**LPE 16:1**

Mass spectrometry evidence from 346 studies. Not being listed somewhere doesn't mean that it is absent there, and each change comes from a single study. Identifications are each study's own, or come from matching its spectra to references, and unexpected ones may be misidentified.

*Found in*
feces (Mus musculus); 30 studies
blood serum (Mus musculus); 24 studies
liver (Mus musculus); 20 studies
blood serum (Homo sapiens); 13 studies
blood plasma (Homo sapiens); 12 studies
feces (Homo sapiens); 10 studies
blood plasma (Mus musculus); 9 studies
blood serum (Rattus norvegicus); 8 studies
cecal contents (Mus musculus); 7 studies
colon contents (Mus musculus); 6 studies
cecal contents (Gallus gallus); 4 studies
heart (Mus musculus); 4 studies
brain (Mus musculus); 4 studies
colon (Mus musculus); 4 studies
liver (Rattus norvegicus); 4 studies
blood plasma (Bos taurus); 3 studies
rumen fluid (Bos taurus); 3 studies
cultured cells (Candida albicans); 3 studies
saliva (Homo sapiens); 3 studies
gastrocnemius muscle (Mus musculus); 3 studies
feces (Rattus norvegicus); 3 studies
feces (Bos taurus); 2 studies
blood serum (Bos taurus); 2 studies
cultured cells (Escherichia coli); 2 studies
HCT116 cells (Homo sapiens); 2 studies
colorectal tumor (Homo sapiens); 2 studies
cultured cells (Klebsiella pneumoniae); 2 studies
bone marrow-derived dendritic cells (Mus musculus); 2 studies
intestinal contents (Mus musculus); 2 studies
hippocampus (Mus musculus); 2 studies
kidney (Mus musculus); 2 studies
cultured cells (Mycolicibacterium smegmatis); 2 studies
blood plasma (Ovis aries); 2 studies
rumen fluid (Ovis aries); 2 studies
cultured cells (Pseudomonas aeruginosa); 2 studies
blood plasma (Rattus norvegicus); 2 studies
cultured cells (Saccharomyces cerevisiae); 2 studies
feces (Sus scrofa); 2 studies
blood serum (Sus scrofa); 2 studies
coral fragment (Acropora digitifera); 1 study
intestinal contents (Acrossocheilus fasciatus); 1 study
salivary gland (Aedes aegypti); 1 study
cultured cells (Alexandrium pacificum); 1 study
skin (Anas platyrhynchos); 1 study
feces (Andrias davidianus); 1 study
abdomen (Apis mellifera); 1 study
hemolymph (Apis mellifera); 1 study
liver (Aquarana catesbeiana); 1 study
mycelium (Aspergillus fumigatus); 1 study
fruiting body (Auricularia heimuer); 1 study
coelomic fluid (Azumapecten farreri); 1 study
brain (Bombus terrestris); 1 study
hemolymph (Bombus terrestris); 1 study
whole organism (Bombyx mori); 1 study
Malpighian tubules (Bombyx mori); 1 study
cultured cells (Bordetella pertussis); 1 study
liver (Bos grunniens); 1 study
rumen fluid (Bos grunniens); 1 study
jejunum (Bos grunniens); 1 study
jejunum (Bos grunniens with Escherichia coli); 1 study
jejunum (Bos grunniens with Escherichia coli with Pediococcus pentosaceus); 1 study
milk (Bos taurus); 1 study
MDBK cells (Bos taurus); 1 study
root (Brassica rapa); 1 study
cultured cells (Candida glabrata); 1 study
ovary (Canis lupus familiaris); 1 study
liver (Canis lupus familiaris); 1 study
rectal contents (Capra hircus); 1 study
rumen fluid (Capra hircus); 1 study
blood serum (Capra hircus); 1 study
uterus (Capra hircus); 1 study
antler tip mesenchyme (Cervus nippon); 1 study
cultured cells (Chaetoceros tenuissimus); 1 study
cultured cells (Chlorella sp.); 1 study
fruit pith (Citrus reticulata); 1 study
cultured cells (Coscinodiscus granii with Lagenisma coscinodisci); 1 study
intestinal contents (Cyprinus carpio); 1 study
mycelium (Cytospora chrysosperma); 1 study
whole adult (Drosophila melanogaster); 1 study
hepatopancreas (Eriocheir sinensis); 1 study
mycelium (Fusarium oxysporum); 1 study
blood plasma (Gallus gallus); 1 study
blood plasma (Gallus gallus with Mycoplasma synoviae); 1 study
intestinal contents (Gallus gallus); 1 study
jejunal contents (Gallus gallus); 1 study
liver (Gallus gallus); 1 study
cultured cells (Hannaella zeae); 1 study
cultured cells (Helicobacter pylori); 1 study
liver (Homo sapiens); 1 study
HONE-1 cells (Homo sapiens); 1 study
T47D cells (Homo sapiens); 1 study
HCCLM3 cells (Homo sapiens); 1 study
myometrium (Homo sapiens); 1 study
HepG2 cells (Homo sapiens); 1 study
HEK293T cells (Homo sapiens); 1 study
skeletal muscle (Homo sapiens); 1 study
HK-2 cells (Homo sapiens); 1 study
A549 cells (Homo sapiens); 1 study
LIM1215 cells (Homo sapiens); 1 study
diabetic foot ulcer (Homo sapiens with Staphylococcus aureus); 1 study
colon (Homo sapiens); 1 study
NCI-H460 cells (Homo sapiens); 1 study
HEC-1-B cells (Homo sapiens); 1 study
SK-OV-3 cells (Homo sapiens); 1 study
tear fluid (Homo sapiens); 1 study
skin fibroblasts (Homo sapiens); 1 study
platelets (Homo sapiens); 1 study
N/TERT-1 cells (Homo sapiens); 1 study
glioma cells (Homo sapiens); 1 study
biliary organoids (Homo sapiens); 1 study
Hep3B cells (Homo sapiens); 1 study
podocytes (Homo sapiens); 1 study
gastric cancer cell lines (Homo sapiens); 1 study
AGS cells (Homo sapiens with Helicobacter pylori); 1 study
AGS cells (Homo sapiens with Helicobacter pylori with Latilactobacillus sakei); 1 study
corneal epithelial cells (Homo sapiens); 1 study
corneal epithelial cells (Homo sapiens with Panax notoginseng); 1 study
oropharynx (Homo sapiens); 1 study
cervicovaginal fluid (Homo sapiens); 1 study
H9 embryonic stem cells (Homo sapiens); 1 study
colorectum (Homo sapiens); 1 study
cerebral cortex (Homo sapiens); 1 study
breast cancer cell lines (Homo sapiens); 1 study
forewing (Lycorma delicatula); 1 study
anterior insular cortex (Macaca fascicularis); 1 study
parietal cortex (Macaca fascicularis); 1 study
primary visual cortex (Macaca fascicularis); 1 study
hepatopancreas (Macrobrachium rosenbergii); 1 study
intestinal contents (Micropterus salmoides); 1 study
cerebral cortex (Mus musculus); 1 study
cecal contents (Mus musculus with Clostridioides difficile); 1 study
lung (Mus musculus); 1 study
chondrocytes (Mus musculus); 1 study
duodenal contents (Mus musculus); 1 study
jejunal contents (Mus musculus); 1 study
ileal contents (Mus musculus); 1 study
EO771 cells (Mus musculus); 1 study
cancer-associated adipocytes (Mus musculus); 1 study
testis (Mus musculus); 1 study
oral squamous cell carcinoma (Mus musculus); 1 study
femur (Mus musculus); 1 study
RAW264.7 cells (Mus musculus); 1 study
hepatocellular carcinoma (Mus musculus); 1 study
jejunum (Mus musculus); 1 study
BV-2 cells (Mus musculus); 1 study
skin wound (Mus musculus); 1 study
feces (Mus musculus with Limosilactobacillus fermentum); 1 study
spleen B cells (Mus musculus); 1 study
skeletal muscle (Mus musculus); 1 study
KPC cells (Mus musculus); 1 study
feces (Mus musculus with Saccharomyces boulardii); 1 study
C2C12 cells (Mus musculus); 1 study
milk (Mus musculus); 1 study
colorectal tumor (Mus musculus); 1 study
colonic contents (Mus musculus); 1 study
gut contents (Mus musculus); 1 study
brown adipose tissue (Mus musculus); 1 study
macrophages (Mus musculus); 1 study
alveolar macrophages (Mus musculus); 1 study
cultured cells (Mycobacterium smegmatis); 1 study
longissimus dorsi muscle (Oryctolagus cuniculus); 1 study
abdominal aorta (Oryctolagus cuniculus); 1 study
colonic contents (Ovis aries); 1 study
skeletal muscle satellite cells (Ovis aries); 1 study
longissimus dorsi muscle (Ovis aries); 1 study
fruiting body (Pleurotus geesteranus); 1 study
cultured cells (Proteus mirabilis); 1 study
cultured cells (Pseudomonas protegens); 1 study
cultured cells (Pseudomonas umsongensis); 1 study
esophagus (Rattus norvegicus); 1 study
colon (Rattus norvegicus); 1 study
lung (Rattus norvegicus); 1 study
myocardium (Rattus norvegicus); 1 study
intestinal contents (Rattus norvegicus); 1 study
cecal contents (Rattus norvegicus); 1 study
CTX TNA2 cells (Rattus norvegicus); 1 study
cultured cells (Salmonella enterica); 1 study
liver (Silurus meridionalis); 1 study
shoot (Solanum tuberosum); 1 study
blood plasma (Sus scrofa); 1 study
cecal content (Sus scrofa); 1 study
colon contents (Sus scrofa); 1 study
jejunum (Sus scrofa); 1 study
abdominal subcutaneous adipose tissue (Sus scrofa); 1 study
perivascular adipose tissue (Sus scrofa); 1 study
bone marrow adipose tissue (Sus scrofa); 1 study
epicardial adipose tissue (Sus scrofa); 1 study
subcutaneous adipose tissue (Sus scrofa); 1 study
intermuscular adipose tissue (Sus scrofa); 1 study
mammary adipose tissue (Sus scrofa); 1 study
pericardial adipose tissue (Sus scrofa); 1 study
perirenal adipose tissue (Sus scrofa); 1 study
retroperitoneal adipose tissue (Sus scrofa); 1 study
ileum (Sus scrofa); 1 study
pupa (Telenomus remus); 1 study
larva (Thitarodes xiaojinensis); 1 study
larva (Thitarodes xiaojinensis with Ophiocordyceps sinensis); 1 study
feces (Trachemys scripta elegans); 1 study
blubber (Tursiops truncatus); 1 study
cultured cells (Vibrio harveyi); 1 study
soil (microbial community); 1 study
enrichment culture (microbial community); 1 study
anammox biofilm (microbial community); 1 study
facial skin (microbial community with Mus musculus); 1 study
rhizosphere soil (microbial community with Zea mays); 1 study
rhizosphere soil (microbial community with Carthamus tinctorius); 1 study
agricultural soil (microbial community); 1 study
lake water (microbial community); 1 study
hindgut (microbial community with Bombus terrestris); 1 study

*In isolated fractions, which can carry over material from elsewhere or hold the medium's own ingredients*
flight muscle, mitochondria (Drosophila melanogaster); 1 study
cultured cells, outer membrane vesicles (Escherichia coli); 1 study
cultured cells, extracellular vesicles (Shewanella oneidensis); 1 study
root exudates (Zostera marina); 1 study

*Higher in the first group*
rheumatoid arthritis responding to TNF-alpha inhibitors vs healthy [human blood plasma]: 3.5-fold (n=10)
alcohol dependence with 24 h withdrawal vs water controls [blood serum of Wistar rats]: 1.9-fold (n=8)
type 2 diabetes vs healthy [human blood serum from fasting adults]: 2-fold (n=20)
milk-derived extracellular vesicles vs untreated, both pre-IBD [colon tissue of mice]: 1.5-fold (n=6)
Peptostreptococcus stomatis vs no bacterial intervention [colorectal tumours of AOM/DSS-treated female C57BL/6J mice]: 2-fold (n=3)
maternal AgTL2 knockdown vs dsGFP control, embryos at 36-38 h after laying [embryos laid by blood-fed Anopheles gambiae females]: 4.9-fold (n=3)
palmitoleic acid (5 µM, 2 days) vs DMSO [mouse EO771 breast cancer cells]: 5.3-fold (n=3)
antibiotic treatment vs none, both PRV-infected (2 dpi) [feces of mice]: 2.8-fold (n=4)
functional constipation vs healthy [feces of adults]: 3.4-fold (n=21)
Lactobacillus apis supplementation (9 days) vs unsupplemented [haemolymph of adult Bombus terrestris worker bees]: 12-fold (n=6)
2-h nighttime restricted feeding vs ad libitum regular diet [liver of young male C57BL/6J mice]: 1.7-fold (n=5)
high vs low milk yield in long-lived cows [milk of long-lived dairy cows]: 2.4-fold (n=8)
tobacco–safflower rotation at Longpan vs soybean–safflower rotation at Chenghai [rhizosphere soil of flowering safflower (Carthamus tinctorius) in field plots in Yunnan]: 4.5-fold (n=6)
apple orchard intercropping at Lijiang vs soybean–safflower rotation at Chenghai [rhizosphere soil of flowering safflower (Carthamus tinctorius) in field plots in Yunnan]: 9.8-fold (n=6)

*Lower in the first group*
Pangxiejiao extract 1 g/kg/d vs none, both on high-fat high-fructose diet [blood plasma of male Sprague-Dawley rats]: 1.7-fold (n=6)
high-fat diet vs low-fat diet [blood plasma of mice]: 2.5-fold (n=7)
high-MUFA diet vs low-fat diet, both at room temperature [interscapular brown adipose tissue of mice]: 1.6-fold (n=5)
influenza A virus infection (MOI 1, 12 h) vs mock [human Calu-3 lung adenocarcinoma cells]: 1.6-fold (n=4)
blue-light exposure vs control [human corneal epithelial cells]: 1.5-fold (n=6)
pvdA deletion vs wild type, both grown with 2.0 mg/L cadmium [cells of Pseudomonas umsongensis strain CR14]: 1.7-fold (n=6)
ACAA1 deletion vs wild type, both 3 h in DMEM [Candida glabrata cells incubated in DMEM]: 1.6-fold (n=6)
Scytosiphon lomentaria polysaccharides vs untreated [Vibrio harveyi cells]: 3.1-fold (n=6)
22 h vs 18 h 45 min of bioreactor culture [cells of Bordetella pertussis Tohama I grown in batch bioreactor culture in chemically defined Stainer-Scholte-derived medium]: 4.5-fold (n=3)
algU mutant vs wild type, both under 400 mM NaCl hyperosmotic stress [Pseudomonas protegens cells grown in NB medium with 400 mM NaCl to early log phase]: 4.5-fold (n=6)
simvastatin (2 h) vs DMSO vehicle [human Hep-G2 hepatoblastoma cells]: 1.6-fold (n=4)
high-fat diet vs control diet [intestinal contents of largemouth bass (Micropterus salmoides)]: 2.4-fold (n=6)
30% inulin fiber diet vs regular diet [liver of young male C57BL/6J mice]: 1.9-fold (n=5)
female vs male, both XX sex chromosomes [liver of mice]: 1.5-fold (n=10)
low-dose etomidate vs control [right hepatic lobe of mice]: 1.7-fold (n=5)
LPS-induced acute lung injury vs PBS [lung tissue of mice]: 1.6-fold (n=10)
embryonic day 21 vs embryonic day 15 [skin of female Yulin black duck embryos]: 2.3-fold (n=6)